## beta-Sitosterol

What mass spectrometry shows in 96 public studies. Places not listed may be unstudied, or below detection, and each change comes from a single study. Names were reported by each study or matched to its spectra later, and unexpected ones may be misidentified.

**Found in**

• feces (Homo sapiens) | 11 studies
• feces (Mus musculus) | 10 studies
• blood plasma (Homo sapiens) | 9 studies
• blood serum (Mus musculus) | 6 studies
• blood serum (Homo sapiens) | 5 studies
• cecal contents (Mus musculus) | 4 studies
• root (Arabidopsis thaliana) | 3 studies
• shoot (Arabidopsis thaliana) | 3 studies
• colon contents (Mus musculus) | 3 studies
• seed (Arabidopsis thaliana) | 2 studies
• head (Drosophila melanogaster) | 2 studies
• blood plasma (Mus musculus) | 2 studies
• liver (Mus musculus) | 2 studies
• grain (Oryza sativa) | 2 studies
• seedling (Arabidopsis thaliana) | 1 study
• leaf (Arabidopsis thaliana) | 1 study
• aerial parts (Arabidopsis thaliana) | 1 study
• taproot (Beta vulgaris) | 1 study
• guard cells (Brassica napus) | 1 study
• leaf (Chimonobambusa quadrangularis) | 1 study
• whole body (Drosophila melanogaster) | 1 study
• feces (Felis catus) | 1 study
• leaf (Hordeum vulgare) | 1 study
• flower (Kalanchoe fedtschenkoi) | 1 study
• root tip (Kalanchoe fedtschenkoi) | 1 study
• stem (Kalanchoe fedtschenkoi) | 1 study
• whole plant (Lemna aequinoctialis) | 1 study
• seed (Medicago truncatula) | 1 study
• colonic contents (Mus musculus) | 1 study
• cerebellum (Mus musculus) | 1 study
• cerebral nuclei (Mus musculus) | 1 study
• diencephalon (Mus musculus) | 1 study
• medulla oblongata (Mus musculus) | 1 study
• midbrain (Mus musculus) | 1 study
• olfactory bulb (Mus musculus) | 1 study
• pons (Mus musculus) | 1 study
• fetal serum (Mus musculus) | 1 study
• heart (Mus musculus) | 1 study
• leaf (Nicotiana tabacum) | 1 study
• seed (Oryza sativa) | 1 study
• feces (Ovis aries) | 1 study
• fruit (Panax ginseng) | 1 study
• root (Panicum virgatum with Laccaria bicolor) | 1 study
• leaf (Pisum sativum) | 1 study
• phloem (Populus tremula) | 1 study
• cambium (Populus tremula) | 1 study
• expanding xylem (Populus tremula) | 1 study
• mature xylem (Populus tremula) | 1 study
• root (Populus tremula × Populus tremuloides) | 1 study
• root (Populus trichocarpa) | 1 study
• root (Populus x canescens) | 1 study
• root (Populus x canescens with Paxillus involutus) | 1 study
• cecal content (Rattus norvegicus) | 1 study
• blood serum (Rattus norvegicus) | 1 study
• liver (Rattus norvegicus) | 1 study
• ovary (Solanum lycopersicum) | 1 study
• cecal content (Sus scrofa) | 1 study
• grain flour (Triticum aestivum) | 1 study
• cane (Vitis vinifera) | 1 study
• leaf (Vitis vinifera) | 1 study
• agricultural soil (microbial community) | 1 study
• grassland soil (microbial community) | 1 study
• pasture forage (microbial community) | 1 study
• rhizosphere soil (microbial community) | 1 study
• marine sediment pore water (microbial community) | 1 study
• rhizosphere soil (microbial community with Glycine max) | 1 study

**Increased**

• transplant recipients at acute GVHD onset vs healthy sibling donors — human EDTA blood plasma from adults in HLA-identical sibling stem cell transplant pairs — 1.9x (n=26)
• Charles River (hyperparasitemia-susceptible) vs Jackson (resistant) vendor mice — blood serum of 7-week-old female C57BL/6 mice — 2.3x (n=6)
• Envigo (hyperparasitemia-susceptible) vs Jackson (resistant) vendor mice — blood serum of 7-week-old female C57BL/6 mice — 1.7x (n=6)
• antibiotic treatment vs untreated — feces of female C57BL/6J mice — 1.6x (n=8)
• 56 days (pod filling) vs 42 days (flowering), uninoculated — youngest fully developed leaves of pea (Pisum sativum cv. Finale) plants grown under phosphate deficiency — 2.2x (n=6)
• 68 weeks vs 6 weeks of age — medulla of female C57BL/6J mice — 2.5x (n=6)
• 68 weeks vs 6 weeks of age — midbrain of female C57BL/6J mice — 1.6x (n=6)
• 68 weeks vs 6 weeks of age — pons of female C57BL/6J mice — 2.2x (n=6)

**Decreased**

• day 21 vs day 10 of experimental autoimmune myocarditis, vehicle-treated — blood plasma of male BALB/c mice with experimental autoimmune myocarditis — 1.7x (n=6)
• 8 weeks after transfer to LBNL (LBNL chow) vs at UNC (UNC chow) — feces of Collaborative Cross mice — 1.9x (n=48)
• alimentary small cell lymphoma vs healthy — feces of pet cats — 4.2x (n=11)
• bare (plant exclusion) vs vegetated grassland — topsoil (0–10 cm) from field plots of a grassland plant-exclusion experiment — 1.8x (n=7)
• pollinated vs unpollinated, 2 days after anthesis, wild type — ovaries of Solanum lycopersicum cv. Micro-Tom plants — 2.2x (n=6)
• pollinated vs unpollinated, 4 days after anthesis, wild type — ovaries of Solanum lycopersicum cv. Micro-Tom plants — 3.5x (n=6)
• procera mutant vs wild type, at anthesis — ovaries of Solanum lycopersicum cv. Micro-Tom plants — 1.9x (n=6)
• procera mutant vs wild type, unpollinated, 2 days after anthesis — ovaries of Solanum lycopersicum cv. Micro-Tom plants — 3.7x (n=6)
• procera mutant vs wild type, unpollinated, 4 days after anthesis — ovaries of Solanum lycopersicum cv. Micro-Tom plants — 4x (n=6)

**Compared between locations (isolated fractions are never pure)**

• root tip vs mature leaf — Kalanchoe fedtschenkoi — 48x higher (n=3)
• stem vs mature leaf — Kalanchoe fedtschenkoi — 4.9x higher (n=3)